# Gentiobiose

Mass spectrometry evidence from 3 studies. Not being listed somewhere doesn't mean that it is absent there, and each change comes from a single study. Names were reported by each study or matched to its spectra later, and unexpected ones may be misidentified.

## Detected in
* cultured cells (Ditylum sp.): 1 study
* tempeh (Glycine max with Rhizopus sp.): 1 study
* leaf (Nicotiana tabacum): 1 study
* cultured cells (Prymnesium sp.): 1 study